Metabolites annotated in plasma of people with schizophrenia by positive-mode reverse-phase LC-MS

Fasting plasma from people with schizophrenia, some of them treatment-resistant and some responsive to antipsychotics, was analysed by untargeted liquid chromatography-mass spectrometry. A pentafluorophenyl-modified C18 column with positive electrospray ionization was used, which suits amines, amino acids, acylcarnitines and lysophospholipids. Annotations come from spectral library and database matching, and some names cover isomers that cannot be resolved.

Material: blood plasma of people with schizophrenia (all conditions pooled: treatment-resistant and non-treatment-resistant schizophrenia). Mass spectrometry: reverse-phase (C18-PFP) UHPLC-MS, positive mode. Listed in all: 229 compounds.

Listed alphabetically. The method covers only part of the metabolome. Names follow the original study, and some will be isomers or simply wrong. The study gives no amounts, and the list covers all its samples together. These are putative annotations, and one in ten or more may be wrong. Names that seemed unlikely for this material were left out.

1-Methyladenosine
1-Methylguanosine
1-Methylinosine
1-Methylnicotinamide
1-Pyrroline-5-carboxylic acid
2-Aminobutyric acid or GABA
2-Aminooctanoic acid
2-Oxoarginine
2-Piperidone
3-Amino-2-piperidone
3-Methoxytyrosine
3-Methylhistidine or 1-Methylhistidine
4-Acetamidobutanoic acid
4-Guanidinobutanoic acid
4-Methyl-5-thiazoleethanol
4-Pyridoxic acid
5'-Methylthioadenosine
5-Aminovaleric acid betaine
5-Hydroxyindoleacetic acid
7-Methylguanine
Adenosine
ADMA or SDMA
Asp-Ile
Asp-Leu
Asp-Phe
Aspartic acid
Betaine
Biliverdin
Biliverdin (tentative)
Biotin
CAR 10:0
CAR 10:1
CAR 11:0
CAR 12:0
CAR 12:1
CAR 13:0
CAR 14:0
CAR 14:1
CAR 14:2
CAR 16:0
CAR 16:1
CAR 16:2
CAR 18:0
CAR 18:1
CAR 18:2
CAR 18:3
CAR 20:0
CAR 20:1
CAR 20:2
CAR 20:3
CAR 20:4
CAR 22:6
CAR 2:0
CAR 3:0
CAR 4:0
CAR 4:0-DC
CAR 4:0;OH
CAR 4:1
CAR 5:0
CAR 5:0-DC
CAR 5:0;OH
CAR 5:1
CAR 6:0
CAR 6:0-DC
CAR 6:1
CAR 8:0
CAR 8:1
CAR 9:0
Carnitine
Choline
CMPF
Cortisol
Cotinine
Creatine
Creatinine
Cytidine
Cytosine
Deoxycarnitine
Dihydrothymine
gamma-Glu-Ala
gamma-Glu-Glu
gamma-Glu-Ile
gamma-Glu-Leu
gamma-Glu-Met
gamma-Glu-Thr
gamma-Glu-Tyr
gamma-Glu-Val
Glu-Ile
Glu-Leu
Glu-Phe
Glu-Trp
Glutamic acid
Glutamine
Gly-Glu
Gly-Ile
Gly-Leu
Gly-Phe
Gly-Val
Glycerophosphocholine
Glycerophosphoethanolamine
Hippuric acid
His-Trp
Histidine
Homoarginine
Homostachydrine
Hydroxycotinine
Hypaphorine
Ile-Gly
Ile-Ile
Ile-Phe
Ile-Pro
Ile-Val
Indole-3-acetic acid
Indole-3-carboxaldehyde
Indole-3-propionic acid
Indolelactic acid
Kynurenic acid
Kynurenine
Lauroylethanolamide
Leu-Ala
Leu-Gly
Leu-Leu
Leu-Phe
Leu-Pro
Leucine
Linoleamide
Linoleoyl ethanolamide
LPC 14:0
LPC 15:0
LPC 16:0
LPC 16:1
LPC 17:0
LPC 17:1
LPC 18:0
LPC 18:1
LPC 18:2
LPC 18:3
LPC 20:1
LPC 20:2
LPC 20:3
LPC 20:4
LPC 20:5
LPC 22:4
LPC 22:5
LPC 22:6
LPC O-16:0
LPC P-15:0
LPC P-16:0
LPC P-16:1
LPC P-18:0
LPC P-18:1
LPE 16:0
LPE 17:0
LPE 18:0
LPE 18:1
LPE 18:2
LPE 20:3
LPE 20:4
LPE 22:5
LPE 22:6
LPE P-16:0
LPE P-18:0
LPE P-18:1
Methionine
Methylimidazoleacetic acid
N-(3-Acetamidopropyl)pyrrolidin-2-one
N-Acetylarginine
N-Acetylaspartylglutamic acid
N-Acetylcadaverine
N-Acetylglutamic acid
N-Acetylglutamine
N-Acetylhistidine
N-Acetylornithine
N-Acetylphenylalanine
N-Acetylputrescine
N-Acetyltyrosine
N1-Acetylspermidine or N8-Acetylspermidine
N2,N2-Dimethylguanosine
N2-Methylguanine
N6,N6,N6-Trimethyllysine
N6,N6-Dimethyllysine
N6-Acetyllysine
N6-Methyladenosine
N6-Methyllysine
Nicotinamide
Oleamide
Palmitamide
Phe-Glu
Phe-Gly
Phe-Ile
Phe-Ser
Phe-Trp
Phenylacetylglutamine
Phenylacetylglycine
Phenylpropionylglycine
Phytosphingosine
Pipecolic acid
Pro-Hyp
Pyroglutamic acid
Pyroglutamine
Pyroglutamylglycine
Quinolinic acid
S1P
Ser-Leu
Ser-Phe
Ser-Tyr
Serotonin
Spermidine
Spermine
Sphinganine
Sphinganine 1-phosphate
Sphingosine
Stachydrine
Stearamide
Stearoyl ethanolamide
Taurine
Trigonelline
Trimethylamine N-oxide
Trp-Glu
Tryptamine
Tryptophan
Tyr-Glu
Tyrosine
Uracil
Urea
Uric acid
Uridine or Pseudouridine
Urocanic acid
Val-Leu

Acylcarnitines are detected across a wide chain-length range, from acetylcarnitine to C22 species, alongside many lysophosphatidylcholines and lysophosphatidylethanolamines, including plasmalogen forms. Gamma-glutamyl dipeptides such as gamma-Glu-Thr are detected, as are tryptophan-kynurenine pathway metabolites. Cotinine and hydroxycotinine reflect tobacco use among participants rather than endogenous metabolism.